LPG 18:0

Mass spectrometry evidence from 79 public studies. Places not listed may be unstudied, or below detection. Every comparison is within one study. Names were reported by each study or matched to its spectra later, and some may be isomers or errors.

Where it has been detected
* blood plasma (Homo sapiens) [8 studies]
* heart (Mus musculus) [5 studies]
* liver (Mus musculus) [5 studies]
* feces (Mus musculus) [4 studies]
* feces (Homo sapiens) [3 studies]
* blood serum (Homo sapiens) [3 studies]
* blood serum (Mus musculus) [3 studies]
* skeletal muscle (Mus musculus) [2 studies]
* cecal contents (Mus musculus) [2 studies]
* brain (Mus musculus) [2 studies]
* head (Drosophila melanogaster) [1 study]
* hepatopancreas (Eriocheir sinensis) [1 study]
* feces (Felis catus) [1 study]
* cecal contents (Gallus gallus) [1 study]
* HCT116 cells (Homo sapiens) [1 study]
* HEK293 cells (Homo sapiens) [1 study]
* HCCLM3 cells (Homo sapiens) [1 study]
* 786-O xenograft tumor (Homo sapiens with Mus musculus) [1 study]
* bronchial epithelial lining fluid (Homo sapiens) [1 study]
* sputum (Homo sapiens) [1 study]
* Ramos cells (Homo sapiens) [1 study]
* saliva (Homo sapiens) [1 study]
* PC-3M cells (Homo sapiens) [1 study]
* skin (Homo sapiens) [1 study]
* patient-derived xenograft tumor (Homo sapiens with Mus musculus) [1 study]
* breast tumor (Homo sapiens) [1 study]
* meconium (Homo sapiens) [1 study]
* MCF-7 cells (Homo sapiens) [1 study]
* MDA-MB-231 cells (Homo sapiens) [1 study]
* glioblastoma xenograft (Homo sapiens with Mus musculus) [1 study]
* cerebral cortex (Homo sapiens) [1 study]
* PANC-1 cells (Homo sapiens) [1 study]
* SW1990 cells (Homo sapiens) [1 study]
* pancreas (Homo sapiens) [1 study]
* Panc 10.05 cells (Homo sapiens) [1 study]
* breast cancer cell lines (Homo sapiens) [1 study]
* ISE6 cells (Ixodes scapularis) [1 study]
* ISE6 cells (Ixodes scapularis with Anaplasma phagocytophilum) [1 study]
* ISE6 cells (Ixodes scapularis with Borrelia burgdorferi) [1 study]
* ISE6 cells (Ixodes scapularis with Rickettsia buchneri) [1 study]
* colon contents (Mus musculus) [1 study]
* heart left ventricle (Mus musculus) [1 study]
* colon (Mus musculus) [1 study]
* intestinal contents (Mus musculus) [1 study]
* skin wound (Mus musculus) [1 study]
* skin (Mus musculus) [1 study]
* MSIE cells (Mus musculus) [1 study]
* gastrocnemius muscle (Mus musculus) [1 study]
* liver tumor (Mus musculus) [1 study]
* lung (Mus musculus) [1 study]
* visceral white adipose tissue (Mus musculus) [1 study]
* embryonic stem cells (Mus musculus) [1 study]
* prostate (Mus musculus) [1 study]
* placenta (Mus musculus) [1 study]
* fetal serum (Mus musculus) [1 study]
* brown adipose tissue (Mus musculus) [1 study]
* embryonic fibroblasts (Mus musculus) [1 study]
* megakaryocytes (Mus musculus) [1 study]
* striatum (Mus musculus) [1 study]
* quadriceps muscle (Mus musculus) [1 study]
* bone marrow stromal cells (Mus musculus) [1 study]
* grain (Oryza sativa) [1 study]
* colonic contents (Ovis aries) [1 study]
* cecal content (Rattus norvegicus) [1 study]
* abdominal subcutaneous adipose tissue (Sus scrofa) [1 study]
* perivascular adipose tissue (Sus scrofa) [1 study]
* bone marrow adipose tissue (Sus scrofa) [1 study]
* mesenteric adipose tissue (Sus scrofa) [1 study]
* epicardial adipose tissue (Sus scrofa) [1 study]
* omental adipose tissue (Sus scrofa) [1 study]
* subcutaneous adipose tissue (Sus scrofa) [1 study]
* intermuscular adipose tissue (Sus scrofa) [1 study]
* mammary adipose tissue (Sus scrofa) [1 study]
* pericardial adipose tissue (Sus scrofa) [1 study]
* perirenal adipose tissue (Sus scrofa) [1 study]
* retroperitoneal adipose tissue (Sus scrofa) [1 study]
* spleen-associated adipose tissue (Sus scrofa) [1 study]
* heart (Sus scrofa) [1 study]
* larva (Tenebrio molitor) [1 study]
* blubber (Tursiops truncatus) [1 study]
* supragingival dental plaque (microbial community with Homo sapiens) [1 study]
* hindgut (microbial community with Bombus terrestris) [1 study]

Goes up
* transplant recipients without GVHD (day 90) vs healthy sibling donors — human EDTA blood plasma from adults in HLA-identical sibling stem cell transplant pairs — 1.6-fold (n=30)
* black rice varieties vs red rice varieties — mature unmilled grains of Asian rice (Oryza sativa) varieties — 15-fold (n=24)
* cigarette smoke vs filtered air, 3 months — lung of female ApoE-/- mice — 1.8-fold (n=9)
* cigarette smoke vs filtered air, 6 months — lung of female ApoE-/- mice — 1.7-fold (n=9)
* day 7 thrombopoietin culture vs freshly isolated day 0 — megakaryocytes from bone marrow of C57BL/6J mice — 2.9-fold (n=3)
* KMT9α siRNA knockdown vs control siRNA (72 h) — human PC-3M prostate cancer cells — 2-fold (n=6)
* Hi-MYC vs wild type, both on control diet — dorsolateral prostate lobes of 24-week-old FVB mice — 4.7-fold (n=6)
* Hi-MYC vs wild type, both on high-fat diet — dorsolateral prostate lobes of 24-week-old FVB mice — 6.2-fold (n=6)
* acute wound edge day 7 vs unwounded skin — skin biopsies from the lower leg of older human adults — 1.7-fold (n=13)
* acute wound edge day 7 vs day 1 — skin biopsies from the lower leg of older human adults — 1.9-fold (n=13)
* Rhein hydrogel vs vehicle — biofilm-infected diabetic skin wound tissue of C57BL/6J mice — 1.5-fold (n=3)
* JTC801 (3.5 µM, 12 h) vs untreated — human SW1990 pancreatic cancer cells — 2.6-fold (n=6)

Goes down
* antibiotic treatment vs untreated — feces of female C57BL/6J mice — 6.3-fold (n=8)
* red rice varieties vs brown rice varieties — mature unmilled grains of Asian rice (Oryza sativa) varieties — 16-fold (n=4)
* ECI2 overexpression vs negative control vector — human HCT116 colorectal cancer cells — 2.1-fold (n=3)
* ERRα knockout vs wild type — hearts of 15-week-old male FVB mice — 1.8-fold (n=8)
* ErbB2 knock-in plus ERRα knockout vs wild type — hearts of 15-week-old male FVB mice — 1.9-fold (n=8)
* ErbB2 knock-in plus ERRα knockout vs ErbB2 knock-in alone — hearts of 15-week-old male FVB mice — 1.5-fold (n=8)
* early-stage lung adenocarcinoma tumour vs paired normal adjacent tissue — resected lung tissue from patients with early-stage lung adenocarcinoma — 4.7-fold (n=65)
* FSG67 vs DMSO vehicle, both 7 days with thrombopoietin — megakaryocytes from bone marrow of C57BL/6J mice — 2-fold (n=3)
* Triacsin C vs DMSO vehicle, both 7 days with thrombopoietin — megakaryocytes from bone marrow of C57BL/6J mice — 2.1-fold (n=3)
* PDAC tumor vs non-tumor pancreatic tissue — pancreatic tissue from patients with pancreatic ductal adenocarcinoma — 2.8-fold (n=33)